Title: Niacin-free diet added to GNE-617 treatment: anionic metabolites in human Lu-139 small cell lung cancer xenografts

NAMPT is the enzyme that recycles nicotinamide into NAD+, and GNE-617 is an oral NAMPT inhibitor. Tumours can also make NAD+ without NAMPT from nicotinic acid riboside circulating in blood, and a niacin-free diet lowers that supply. NOG mice carrying subcutaneous human Lu-139 small cell lung cancer xenografts received GNE-617 daily for 4 days, either on a normal diet or after 3 days on a niacin-free diet that continued through treatment. Tumour anionic metabolites were measured by capillary electrophoresis–mass spectrometry.

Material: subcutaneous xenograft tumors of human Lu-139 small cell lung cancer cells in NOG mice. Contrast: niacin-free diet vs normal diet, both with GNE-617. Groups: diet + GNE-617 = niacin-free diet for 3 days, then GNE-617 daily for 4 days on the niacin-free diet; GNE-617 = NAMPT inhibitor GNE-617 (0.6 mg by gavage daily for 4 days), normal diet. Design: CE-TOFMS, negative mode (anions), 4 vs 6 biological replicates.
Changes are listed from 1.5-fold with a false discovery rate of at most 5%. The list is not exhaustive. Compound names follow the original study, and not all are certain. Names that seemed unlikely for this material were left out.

Of 46 compounds compared, 7 were higher and 18 lower in “diet + GNE-617” than in “GNE-617”.

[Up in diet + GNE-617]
Dihydroxyacetone phosphate: 21x, 4/4 agree, q=0.0002; Glucose 1-phosphate: 3.5x, 4/4 agree, q=0.01; Fructose 6-phosphate: 2.7x, 4/4 agree, q=0.007; Glucose 6-phosphate: 2.7x, 4/4 agree, q=0.007; 2-Hydroxybutyric acid: 2.1x, 4/4 agree, q=0.04; N-Acetylglucosamine 6-phosphate: 1.8x, 4/4 agree, q=0.05; N-Acetylglucosamine 1-phosphate: 1.8x, 4/4 agree, q=0.05.

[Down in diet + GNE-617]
UTP: 61x, 4/4 agree, q=0.0003; UDP: 36x, 4/4 agree, q=0.0002; CDP: 19x, 4/4 agree, q=0.0004; ATP: 18x, 4/4 agree, q=0.002; GTP: 9.9x, 4/4 agree, q=0.007; ADP: 9.6x, 4/4 agree, q=0.002; UMP: 6.4x, 4/4 agree, q=0.002; GDP: 5.4x, 4/4 agree, q=0.009; UDP-glucuronic acid: 4.5x, 4/4 agree, q=0.007; AMP: 3.7x, 4/4 agree, q=0.007.
Succinic acid: 3.5x, 4/4 agree, q=0.01; NADPH: 3.5x, 2/2 agree, q=0.03; Glycerol 3-phosphate: 3.3x, 4/4 agree, q=0.01; NADP+: 3.2x, 2/2 agree, q=0.007; CMP: 3x, 4/4 agree, q=0.01; N-Acetylaspartic acid: 2.9x, 4/4 agree, q=0.02; Pantothenic acid: 2.5x, 4/4 agree, q=0.02; Pyroglutamic acid: 1.6x, 4/4 agree, q=0.04.

Nucleoside di- and triphosphates fall most steeply, including UTP, UDP, ATP and GTP, along with NADP+ and NADPH. Dihydroxyacetone phosphate and hexose phosphates rise. This pattern fits a glycolytic block at the NAD+-dependent GAPDH step. Such deep nucleotide loss may partly reflect dying tumour cells, and the xenograft also contains mouse stroma.